# Metabolites detected in subalpine spruce forest topsoil from giant panda habitat (LC-MS, positive mode)

Topsoil from the upper 10 cm was sampled in a natural forest and in spruce plantations in Sichuan, China. The plantations were unthinned, thinned, or thinned with the understory removed. Soil extracts made with methanol and water were surveyed by untargeted liquid chromatography–mass spectrometry in positive ion mode, and compounds were named by database matching. The list pools all forest treatments.

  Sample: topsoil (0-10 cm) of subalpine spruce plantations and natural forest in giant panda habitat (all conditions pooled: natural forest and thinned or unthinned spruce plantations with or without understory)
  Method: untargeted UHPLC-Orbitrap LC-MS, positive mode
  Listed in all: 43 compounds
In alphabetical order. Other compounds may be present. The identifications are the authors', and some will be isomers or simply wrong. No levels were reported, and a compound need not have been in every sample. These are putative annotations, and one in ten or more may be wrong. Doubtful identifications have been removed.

  1-Methyladenosine
  1-Methylguanosine
  4-Hydroxybenzaldehyde
  5'-Methylthioadenosine
  Abscisic acid
  Adenine
  Ala-Phe
  Ala-Pro
  Alanine
  Arabitol
  Caffeic acid
  Carnitine
  Cytidine
  Cytosine
  Ergothioneine
  Glutamine
  Histidine
  Hypoxanthine
  Indole-3-acetic acid
  Isoleucine
  N-Acetylmuramic acid
  N-Acetylputrescine
  N6-Acetyllysine
  Pantothenic acid
  Phe-Ala
  Phe-Gly
  Phe-Ile
  Phe-Thr
  Phe-Val
  Pro-Pro
  Pro-Val
  Ser-Leu
  Sucrose
  Thr-Leu
  Thr-Phe
  Thr-Val
  Threonine
  Thymidine
  Trehalose
  Val-Ile
  Val-Leu
  Val-Phe
  Val-Val

Short peptides make up a large part of the list, consistent with ongoing protein breakdown in soil organic matter, although the residue order of a dipeptide assigned by database matching is uncertain. Microbial signatures include N-acetylmuramic acid from bacterial peptidoglycan and ergothioneine, which fungi and actinobacteria make. Plant-related compounds such as abscisic acid, indole-3-acetic acid, caffeic acid and sucrose also appear, alongside trehalose.